**Metabolites in unpeeled crown root versus unpeeled stem of kava (Piper methysticum), GC-MS**

Whole, unpeeled crown roots and stems of mature kava plants of the noble cultivar Loa Leka from Fiji were dried, powdered, extracted in acetone, derivatized and profiled by GC-MS. The crown root is the thick rootstock at the base of the plant. It and the roots are the traditional source of the kavalactones, styrylpyrone-type compounds responsible for kava's sedative and anxiolytic effects.

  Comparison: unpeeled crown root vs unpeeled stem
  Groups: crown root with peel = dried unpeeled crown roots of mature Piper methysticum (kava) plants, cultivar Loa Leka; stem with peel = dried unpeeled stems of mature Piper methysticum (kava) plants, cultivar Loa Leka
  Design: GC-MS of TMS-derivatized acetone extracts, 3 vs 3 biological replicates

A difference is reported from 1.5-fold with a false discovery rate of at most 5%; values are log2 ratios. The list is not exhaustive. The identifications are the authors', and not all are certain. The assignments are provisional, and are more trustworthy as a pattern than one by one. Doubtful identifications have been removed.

Of 18 compounds compared, 12 were higher and 1 lower in “crown root with peel” than in “stem with peel”.

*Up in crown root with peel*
5,7-Dimethoxyflavanone: +3.1, 3/3 agree; Flavokawain B: +3.0, 3/3 agree; Dihydromethysticin: +2.6, 3/3 agree; 2',4-Dihydroxy-4',6'-dimethoxychalcone or Pinostrobin: +2.3, 3/3 agree; Desmethoxyyangonin: +2.3, 3/3 agree; 1-(m-Methoxycinnamoyl)pyrrolidine: +2.2, 3/3 agree; 4',7-Di-O-methylnaringenin: +2.0, 3/3 agree; Dihydrokavain: +1.8, 3/3 agree; Hispidin: +1.8, 3/3 agree; Bornyl cinnamate: +1.8, 3/3 agree; Yangonin: +1.2, 3/3 agree.

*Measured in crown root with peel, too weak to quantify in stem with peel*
1-Cinnamoylpiperidine: 3/3 replicates.

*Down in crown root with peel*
11-Methoxytetrahydroyangonin: -3.2, 3/3 agree.

Most compounds that differ are higher in the crown root. These include kavalactones such as dihydromethysticin, desmethoxyyangonin, dihydrokavain and yangonin, the chalcone flavokawain B, several methylated flavanones and cinnamoyl amides. 11-Methoxytetrahydroyangonin is the exception and is higher in the stem. Identifications rest on spectral library matches, and some are ambiguous between related flavonoids.